## CL 76:9

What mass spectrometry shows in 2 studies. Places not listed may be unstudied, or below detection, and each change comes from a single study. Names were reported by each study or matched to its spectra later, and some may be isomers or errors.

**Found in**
skin fibroblasts (Homo sapiens) | 1 study
heart (Mus musculus) | 1 study

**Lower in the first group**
Taz knockout vs wild type, both on control chow — heart of mice — 4.7x (n=6)